== dADP ==

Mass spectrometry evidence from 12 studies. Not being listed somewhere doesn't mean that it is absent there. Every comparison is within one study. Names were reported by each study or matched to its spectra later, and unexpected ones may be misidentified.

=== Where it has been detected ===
- cultured cells (Escherichia coli) — 3 studies
- HEK293 cells (Homo sapiens) — 1 study
- MCF-7 cells (Homo sapiens) — 1 study
- MDA-MB-231 cells (Homo sapiens) — 1 study
- small cell lung cancer cells (Homo sapiens) — 1 study
- Panc 10.05 cells (Homo sapiens) — 1 study
- embryonic fibroblasts (Mus musculus) — 1 study
- cultured cells (Pseudomonas aeruginosa) — 1 study
- biofilm (Staphylococcus aureus) — 1 study
- cultured cells (Staphylococcus aureus) — 1 study
- cultured cells (Streptococcus pneumoniae) — 1 study

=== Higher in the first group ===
- Streptococcus pneumoniae D39 cells grown in chemically defined medium | zinc stress vs untreated | 2.7× (n=6)

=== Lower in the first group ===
- axenic amastigotes of Leishmania mexicana | HD871-1 (36 h) vs DMSO vehicle | 2.1× (n=4)
- Streptococcus pneumoniae D39 cells grown in chemically defined medium | spxB mutant vs wild type | 3.7× (n=6)
- Streptococcus pneumoniae D39 cells grown in chemically defined medium | spxB lctO double mutant vs wild type | 4.9× (n=6)
- immortalized mouse embryonic fibroblasts (Pkm2 floxed, Cre-ER) | Pkm2 knockout (4-hydroxytamoxifen-induced Cre-ER) vs wild type | 1.7× (n=4)